DG 14:0_22:6

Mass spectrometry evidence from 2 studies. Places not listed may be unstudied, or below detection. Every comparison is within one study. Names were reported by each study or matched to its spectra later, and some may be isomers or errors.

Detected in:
cultured cells (Emiliania huxleyi): 1 study
cultured cells (Emiliania huxleyi with Emiliania huxleyi virus): 1 study
EO771 cells (Mus musculus): 1 study